**Metabolites detected in negative ion mode in Kupffer cells from mice with MC38 colorectal tumours**

Kupffer cells are the resident macrophages of the liver, lining its sinusoids where they clear particles and microbes from portal blood and can attack circulating tumour cells. These cells were isolated from the livers of mice injected with MC38 mouse colorectal cancer cells, a model of colorectal cancer spreading to the liver. The mice had either been kept sedentary or had exercised before surgery, and their cells are considered together here. Extracts were analysed by liquid chromatography–tandem mass spectrometry in negative ion mode, and names were assigned by matching spectra to reference libraries.

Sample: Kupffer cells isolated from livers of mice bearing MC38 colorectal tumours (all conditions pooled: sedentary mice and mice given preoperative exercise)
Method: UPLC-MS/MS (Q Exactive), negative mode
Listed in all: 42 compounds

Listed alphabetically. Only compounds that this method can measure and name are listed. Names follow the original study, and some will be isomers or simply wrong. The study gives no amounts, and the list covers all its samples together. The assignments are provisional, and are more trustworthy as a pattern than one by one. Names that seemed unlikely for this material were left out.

11,14-Eicosadienoic acid
2-Hydroxybutyric acid
3-Hydroxybutyric acid
Arachidonic acid
Ascorbic acid
Aspartic acid
CAR 12:0
CAR 3:0
Citric acid
Cytidine
Docosahexaenoic acid
Glucose 1-phosphate
Glucuronic acid
Glutamic acid
Glutamine
Glutathione
Glycerol 3-phosphate
Heptadecanoic acid
Kynurenic acid
Lactic acid
Lauric acid
Linoleic acid
Linolenic acid
LPC 18:0
LPE 18:0
Malic acid
Myristic acid
N-Acetylaspartic acid
Oleic acid
Palmitic acid
Palmitoleic acid
PE 16:0_20:4
PE 38:6
Pentadecanoic acid
Phenylalanine
Phosphate
PI 18:0_20:4
PI 38:5
Pyruvic acid
Ribose
Taurine
Threonic acid

The annotations span central carbon metabolism (lactate, pyruvate, citrate, malate, glucose 1-phosphate), amino acids and glutathione, and many free fatty acids, including arachidonic and docosahexaenoic acids. Arachidonate also appears in the phospholipids PE 16:0_20:4 and PI 18:0_20:4. Kupffer cell isolates obtained by dissociating liver can carry some hepatocytes, blood cells and other immune cells, so not every name need come from Kupffer cells.